# gamma-Glutamyl-2-aminobutyric acid

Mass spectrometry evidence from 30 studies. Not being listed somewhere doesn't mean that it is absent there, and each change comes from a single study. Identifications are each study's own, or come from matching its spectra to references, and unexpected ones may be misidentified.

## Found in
- blood plasma (Homo sapiens)	11 studies
- blood serum (Homo sapiens)	6 studies
- blood serum (Mus musculus)	3 studies
- colostrum (Homo sapiens)	1 study
- feces (Homo sapiens)	1 study
- PC-3M cells (Homo sapiens)	1 study
- patient-derived xenograft tumor (Homo sapiens with Mus musculus)	1 study
- Panc 10.05 cells (Homo sapiens)	1 study
- MSIE cells (Mus musculus)	1 study
- blood plasma (Mus musculus)	1 study
- fetal serum (Mus musculus)	1 study
- grain (Oryza sativa)	1 study
- cultured cells (Saccharomyces cerevisiae)	1 study
- supragingival dental plaque (microbial community with Homo sapiens)	1 study

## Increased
- immortalized mouse small intestinal epithelial (MSIE) cells; 2 mM butyrate (2 days) vs untreated: 3x (n=4)
- human PC-3M prostate cancer cells; KMT9α siRNA knockdown vs control siRNA (72 h): 2.5x (n=6)

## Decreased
- blood plasma of male BALB/c mice with experimental autoimmune myocarditis; metformin vs vehicle, day 14 of experimental autoimmune myocarditis: 3.1x (n=6)
- mature unmilled grains of Asian rice (Oryza sativa) varieties; black rice varieties vs brown rice varieties: 4.5x (n=4)